**Amines and alkaloids across four developmental stages in Ephedra monosperma stems and bracts**

Wild Ephedra monosperma plants in Qinghai, China were sampled four times between late May and late June. At each time the green stems and the bracts around the cones were collected separately. Extracts were profiled by targeted LC-MS/MS to follow the ephedrine alkaloids, which are made from phenylalanine, along with related nitrogen-containing metabolites.

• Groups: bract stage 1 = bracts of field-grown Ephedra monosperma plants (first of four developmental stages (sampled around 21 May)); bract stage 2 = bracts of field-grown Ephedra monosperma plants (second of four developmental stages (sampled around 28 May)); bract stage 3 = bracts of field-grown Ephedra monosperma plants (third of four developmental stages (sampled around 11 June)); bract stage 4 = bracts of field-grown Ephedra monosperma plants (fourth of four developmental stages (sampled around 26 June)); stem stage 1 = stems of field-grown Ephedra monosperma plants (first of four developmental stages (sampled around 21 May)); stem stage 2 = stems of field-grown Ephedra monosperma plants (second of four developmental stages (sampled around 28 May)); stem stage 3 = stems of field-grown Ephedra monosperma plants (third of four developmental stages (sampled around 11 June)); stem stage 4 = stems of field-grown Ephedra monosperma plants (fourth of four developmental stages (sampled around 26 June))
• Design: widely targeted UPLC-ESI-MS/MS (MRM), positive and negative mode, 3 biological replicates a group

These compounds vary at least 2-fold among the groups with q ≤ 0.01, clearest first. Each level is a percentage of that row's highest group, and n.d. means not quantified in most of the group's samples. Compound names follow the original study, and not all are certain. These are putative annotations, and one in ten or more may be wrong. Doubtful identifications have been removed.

metabolite	bract stage 1	bract stage 2	bract stage 3	bract stage 4	stem stage 1	stem stage 2	stem stage 3	stem stage 4
Methylephedrine	3	4	2	<1	100	94	78	100
Allantoin	96	100	23	40	10	33	2	1
Ephedrine	6	9	4	2	98	91	93	100
Tryptamine	48	66	67	100	3	5	4	3
Phosphoethanolamine	74	100	57	15	3	7	29	5
Feruloylputrescine	20	100	8	9	34	52	6	24
Pipecolic acid	65	77	100	80	11	16	87	13
Pyridoxamine	28	18	9	51	100	68	31	57
Cadaverine	86	100	54	74	27	50	19	18
Trigonelline	34	35	19	28	100	72	24	42
Tyramine (tentative)	42	59	31	34	100	76	15	38
Zeatin	17	15	17	19	100	96	92	87
Pseudoephedrine	41	53	39	30	31	49	100	22
Dihydrozeatin riboside	32	67	49	100	49	67	35	29
Nicotianamine	77	100	88	57	27	59	45	28
2-Aminobutyric acid	99	83	73	67	42	100	63	59
cis-Zeatin riboside	100	65	84	79	57	50	53	35

Ephedrine and methylephedrine are highest in stems at every stage and stay at a few percent of that level in bracts. Tryptamine, cadaverine and phosphoethanolamine are higher in bracts. Allantoin is high in bracts at the first two stages and falls later, while zeatin is consistently higher in stems.